== Leu-Phe ==

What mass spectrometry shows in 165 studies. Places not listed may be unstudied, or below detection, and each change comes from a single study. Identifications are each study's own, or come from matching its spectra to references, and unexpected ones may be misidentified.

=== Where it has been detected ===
feces (Mus musculus) [28 studies]
feces (Homo sapiens) [13 studies]
blood serum (Homo sapiens) [5 studies]
colon contents (Mus musculus) [5 studies]
cecal contents (Mus musculus) [4 studies]
liver (Mus musculus) [4 studies]
cecal contents (Gallus gallus) [3 studies]
blood plasma (Homo sapiens) [3 studies]
intestinal contents (Mus musculus) [3 studies]
blood serum (Mus musculus) [3 studies]
liver (Eleutheronema tetradactylum) [2 studies]
saliva (Homo sapiens) [2 studies]
rumen fluid (Ovis aries) [2 studies]
longissimus dorsi muscle (Ovis aries) [2 studies]
feces (Rattus norvegicus) [2 studies]
blood serum (Rattus norvegicus) [2 studies]
intestinal contents (Acrossocheilus fasciatus) [1 study]
salivary gland (Aedes aegypti) [1 study]
cultured cells (Alexandrium pacificum) [1 study]
fruiting body (Auricularia heimuer) [1 study]
leaf (Avena sativa) [1 study]
cultured cells (Bacillus siamensis) [1 study]
midgut (Bombyx mori) [1 study]
whole larva (Bombyx mori) [1 study]
rumen fluid (Bos taurus) [1 study]
MDBK cells (Bos taurus) [1 study]
jejunal contents (Bos taurus) [1 study]
leaf (Camellia sinensis) [1 study]
tea infusion (Camellia sinensis) [1 study]
pericarp (Capsicum annuum) [1 study]
seed (Capsicum annuum) [1 study]
placenta (Capsicum annuum) [1 study]
calyx (Capsicum annuum) [1 study]
fruit stalk (Capsicum annuum) [1 study]
shoot apical meristem (Carica papaya) [1 study]
leaf (Chimonobambusa quadrangularis) [1 study]
pistil (Clematis) [1 study]
root (Cucurbita pepo) [1 study]
hindgut (Cyprinus carpio) [1 study]
hindgut (Cyprinus carpio with Aeromonas hydrophila) [1 study]
intestinal contents (Cyprinus carpio) [1 study]
intestine (Eleutheronema tetradactylum) [1 study]
cultured cells (Euglena gracilis) [1 study]
cecum (Gallus gallus) [1 study]
jejunal contents (Gallus gallus) [1 study]
tuber (Gastrodia elata with Heyndrickxia coagulans) [1 study]
leaf (Ginkgo biloba) [1 study]
HONE-1 cells (Homo sapiens) [1 study]
myometrium (Homo sapiens) [1 study]
colorectal tumor (Homo sapiens) [1 study]
HK-2 cells (Homo sapiens) [1 study]
AGS cells (Homo sapiens) [1 study]
thrombus (Homo sapiens) [1 study]
urine (Homo sapiens) [1 study]
kidney (Homo sapiens) [1 study]
biliary organoids (Homo sapiens) [1 study]
A2780/DDP cells (Homo sapiens) [1 study]
H9 embryonic stem cells (Homo sapiens) [1 study]
colorectum (Homo sapiens) [1 study]
synovial fluid (Homo sapiens) [1 study]
flower bud (Malus domestica) [1 study]
heart left ventricle (Mus musculus) [1 study]
feces (Mus musculus with Rhizopus microsporus) [1 study]
hepatocellular carcinoma (Mus musculus) [1 study]
tumor-associated macrophages (Mus musculus) [1 study]
feces (Mus musculus with Limosilactobacillus fermentum) [1 study]
colon (Mus musculus) [1 study]
feces (Mus musculus with Saccharomyces boulardii) [1 study]
CD4+ T cells (Mus musculus) [1 study]
colorectal tumor (Mus musculus) [1 study]
colonic contents (Mus musculus) [1 study]
gut contents (Mus musculus) [1 study]
intestinal contents (Mus musculus with Escherichia coli) [1 study]
stomach (Mus musculus) [1 study]
NIH-3T3 cells (Mus musculus) [1 study]
root (Nicotiana tabacum) [1 study]
cultured cells (Nostoc sp.) [1 study]
longissimus dorsi muscle (Oryctolagus cuniculus) [1 study]
feces (Ovis aries) [1 study]
rhizome (Paris polyphylla) [1 study]
mycelium (Penicillium italicum) [1 study]
hemolymph (Plagiodera versicolora) [1 study]
fruiting body (Pleurotus geesteranus) [1 study]
leaf (Populus deltoides) [1 study]
phloem (Populus deltoides) [1 study]
colon (Rattus norvegicus) [1 study]
esophagus (Rattus norvegicus) [1 study]
feces (Rhinolophus ferrumequinum) [1 study]
intestine (Seriola dumerili) [1 study]
intestinal contents (Siniperca chuatsi) [1 study]
shoot (Solanum tuberosum) [1 study]
root (Sorghum bicolor) [1 study]
cultured cells (Staphylococcus aureus) [1 study]
cultured cells (Streptomyces virginiae) [1 study]
biceps femoris muscle (Sus scrofa) [1 study]
endometrium (Sus scrofa) [1 study]
placenta (Sus scrofa) [1 study]
blood serum (Sus scrofa) [1 study]
feces (Trachemys scripta elegans) [1 study]
leaf (Zea mays) [1 study]
pasture forage (microbial community) [1 study]
soil (microbial community with Glycine max) [1 study]
rhizosphere soil (microbial community with Solanum lycopersicum) [1 study]
rhizosphere soil (microbial community with Solanum lycopersicum with Ralstonia solanacearum) [1 study]

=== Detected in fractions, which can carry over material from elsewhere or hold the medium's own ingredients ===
cultured cells, culture medium (Saccharomyces cerevisiae) [2 studies]
cell suspension culture, soluble fraction (Arabidopsis thaliana) [1 study]
culture medium (Enterobacter ludwigii) [1 study]
cultured cells, culture medium (Enterococcus faecium) [1 study]
Caco-2 cells, culture medium (Homo sapiens) [1 study]
cultured cells, culture medium (Myxococcus xanthus) [1 study]
cultured cells, culture medium (Rhizopus microsporus) [1 study]
cultured cells, culture medium (Saccharomyces cerevisiae with Weissella confusa) [1 study]
cultured cells, extracellular vesicles (Shewanella oneidensis) [1 study]
cultured cells, culture medium (Streptomyces sp. HU2014) [1 study]
cultured cells, culture medium (Weissella confusa) [1 study]

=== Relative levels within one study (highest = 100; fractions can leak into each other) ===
Capsicum annuum: pericarp 100, placenta 83, fruit stalk 56, calyx 25, down to seed 16

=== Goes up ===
forced-swimming fatigue vs normal control, in serum of Sprague-Dawley rats: 1.8x (n=3)
LPS+OVA airway inflammation vs PBS control, females, in caecal contents of juvenile BALB/c mice: 2x (n=5)
confrontation culture with fungal pathogen vs KH13 grown alone, in mycelium of Streptomyces strain KH13 (Streptomyces virginiae) scraped from CPDA plates: 1.7x (n=3)
doxorubicin (5 mg/kg weekly, 5 weeks) vs saline, in feces of male C57BL/6 mice: 3x (n=8)
Ralstonia solanacearum inoculated vs uninoculated, both at 25 °C, in rhizosphere soil of tomato (Solanum lycopersicum) plants: 2.8x (n=6)
Ralstonia solanacearum inoculated vs uninoculated, both at 35 °C, in rhizosphere soil of tomato (Solanum lycopersicum) plants: 6.5x (n=6)
35 °C vs 25 °C, both inoculated with Ralstonia solanacearum, in rhizosphere soil of tomato (Solanum lycopersicum) plants: 1.9x (n=6)

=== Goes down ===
breast cancer vs healthy controls, in blood serum of adult women: 2.7x (n=27)
after vs before S. cerevisiae F23 cultivation in Weissella-conditioned medium, in culture supernatant of Saccharomyces cerevisiae F23 vs culture supernatant of Weissella confusa AR1038 grown in YPDM, filter-sterilized: 15x (n=3)
live L. johnsonii culture vs MRS medium control, in culture supernatant of Lactobacillus johnsonii in MRS medium: 5.3x (n=3)
Enterobacter ludwigii culture supernatant vs uninoculated medium, in low-molecular-weight (<3 kDa) fraction of bacterial culture medium (BHI broth): 16x (n=3)
cefaclor exposure vs no antibiotic, in feces of male C57BL/6J mice: 1.7x (n=10)
dihydroartemisinin vs DMSO, 60 min, in magnet-purified trophozoite-stage Plasmodium falciparum 3D7-infected human red blood cells: 1.8x (n=6)
dihydroartemisinin vs DMSO, 120 min, in magnet-purified trophozoite-stage Plasmodium falciparum 3D7-infected human red blood cells: 3.9x (n=6)
NITD246 vs DMSO, 60 min, in magnet-purified trophozoite-stage Plasmodium falciparum 3D7-infected human red blood cells: 1.6x (n=6)
NITD246 vs DMSO, 120 min, in magnet-purified trophozoite-stage Plasmodium falciparum 3D7-infected human red blood cells: 3.2x (n=5)

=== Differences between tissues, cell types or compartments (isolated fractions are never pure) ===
calyx vs pericarp, in Capsicum annuum: 3.6x lower (n=3)
stipe vs calyx, in Capsicum annuum: 2.1x higher (n=3)
seed vs pericarp, in Capsicum annuum: 5.6x lower (n=3)